== Oxaloacetic acid ==

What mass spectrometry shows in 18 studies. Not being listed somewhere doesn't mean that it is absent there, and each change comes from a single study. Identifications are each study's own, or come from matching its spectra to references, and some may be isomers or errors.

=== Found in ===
- liver (Mus musculus): 2 studies
- salivary gland (Aedes aegypti): 1 study
- leaf (Avena sativa): 1 study
- cultured cells (Candida albicans): 1 study
- head (Drosophila melanogaster): 1 study
- whole body (Drosophila melanogaster): 1 study
- cultured cells (Escherichia coli): 1 study
- HEK293 cells (Homo sapiens): 1 study
- ciPTEC-14.4 cells (Homo sapiens): 1 study
- ascending aorta (Homo sapiens): 1 study
- cultured cells (Klebsiella pneumoniae): 1 study
- liver tumor (Mus musculus): 1 study
- brown adipocytes (Mus musculus): 1 study
- blood plasma (Mus musculus): 1 study
- renal cortex (Mus musculus): 1 study
- renal medulla (Mus musculus): 1 study
- cultured cells (Saccharomyces cerevisiae): 1 study
- leaf (Solanum habrochaites): 1 study
- glandular trichome (Solanum habrochaites): 1 study
- leaf (Solanum lycopersicum): 1 study
- glandular trichome (Solanum lycopersicum): 1 study
- cultured cells (Streptomyces virginiae): 1 study

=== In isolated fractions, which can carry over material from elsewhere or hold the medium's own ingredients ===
- SNU-368 cells, cytosol (Homo sapiens): 1 study

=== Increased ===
- confrontation culture with fungal pathogen vs KH13 grown alone — mycelium of Streptomyces strain KH13 (Streptomyces virginiae) scraped from CPDA plates — 2× (n=3)
- refed with glucose (1 h) vs fasted, on control diet — bodies (thorax and abdomen) of adult male Drosophila melanogaster (w1118CS) — 3.3× (n=5)
- refed with glucose (1 h) vs fasted, after 7 days of high sugar diet — bodies (thorax and abdomen) of adult male Drosophila melanogaster (w1118CS) — 12× (n=5)

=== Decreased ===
- TFAM knockdown vs control — mitochondria isolated from human SNU-368 hepatocellular carcinoma cells — 1.5× (n=6)